Title: TG 18:0_18:0_20:4

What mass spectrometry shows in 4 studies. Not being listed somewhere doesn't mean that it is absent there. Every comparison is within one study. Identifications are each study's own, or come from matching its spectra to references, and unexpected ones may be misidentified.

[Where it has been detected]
• gingiva (Homo sapiens): 1 study
• liver (Mus musculus): 1 study
• brain (Mus musculus): 1 study
• retina (Mus musculus): 1 study